== Metabolites detected in positive-ion mode in hippocampus of aged male mice given human umbilical cord MSCs before laparotomy ==

Eighteen-month-old male C57BL/6 mice received human umbilical cord-derived mesenchymal stem cells through a tail vein and then had an exploratory laparotomy under isoflurane anesthesia, a model of perioperative neurocognitive disorder. The hippocampus was collected 15 days after surgery, freeze-dried, extracted with cold methanol, acetonitrile and water, and analysed by untargeted reverse-phase liquid chromatography-mass spectrometry in positive-ion mode.

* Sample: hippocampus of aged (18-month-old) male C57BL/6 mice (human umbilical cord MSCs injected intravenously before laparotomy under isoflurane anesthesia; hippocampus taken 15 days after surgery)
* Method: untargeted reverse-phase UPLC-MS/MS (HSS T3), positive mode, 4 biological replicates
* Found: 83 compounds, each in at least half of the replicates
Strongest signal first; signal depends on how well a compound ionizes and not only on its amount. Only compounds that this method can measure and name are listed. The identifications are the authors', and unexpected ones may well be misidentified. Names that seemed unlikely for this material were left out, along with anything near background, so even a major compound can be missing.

rank	metabolite
1	Creatine
2	Adenosine
3	Nicotinamide
4	N-Acetylaspartic acid
5	Glutamine
6	GABA
7	Phenylalanine
8	Glycerophosphocholine
9	Carnitine
10	CAR 2:0
11	CAR 16:0
12	Methionine
13	Tyrosine
14	Pantothenic acid
15	Tryptophan
16	N-Acetylaspartylglutamic acid
17	Choline
18	LPC 18:1
19	PC 16:0_18:1
20	Valine
21	Alanine
22	Arginine
23	Spermidine
24	LPE 18:1
25	Guanosine
26	Proline
27	Oleamide
28	Anserine
29	Histidine
30	Sphinganine
31	Betaine
32	Threonine
33	Carnosine
34	CAR 12:0
35	CAR 4:0
36	Acetylcholine
37	Cholesterol
38	CAR 3:0
39	Spermine
40	LPC 18:2
41	4-Guanidinobutanoic acid
42	S-Adenosylmethionine
43	CAR 18:2
44	5'-Methylthioadenosine
45	N6,N6,N6-Trimethyllysine
46	N-Acetylarginine
47	Gly-Leu
48	AMP
49	Leu-Pro
50	Pipecolic acid
51	Ser-Leu
52	Malic acid
53	Citrulline
54	5-Hydroxyindoleacetic acid
55	1-Methyladenosine
56	Serotonin
57	Phosphoserine
58	Glycine
59	gamma-Glu-Leu
60	Glucose
61	S-Adenosylhomocysteine
62	Ala-Leu
63	CMP
64	N-Acetylhistidine
65	Oleoyl ethanolamide
66	N-Acetylcarnosine
67	Ile-Asp
68	Methionine sulfoxide
69	Leu-Val
70	Phe-Ile
71	Isocitric acid
72	N-Acetylmethionine
73	Riboflavin
74	Kynurenine
75	1-Methylnicotinamide
76	CAR 10:0
77	Leu-Leu
78	MG 18:1
79	Phe-Val
80	Stearoyl ethanolamide
81	Palmitoleoyl ethanolamide
82	Corticosterone
83	HexCer 18:1;O2

Creatine, adenosine, nicotinamide and N-acetylaspartic acid head the list, together with the neurotransmitter-related amino acids glutamine and GABA. Acylcarnitines of several chain lengths, choline and glycerophosphocholine, and lysophospholipids are well represented. High adenosine may partly reflect breakdown of ATP after dissection.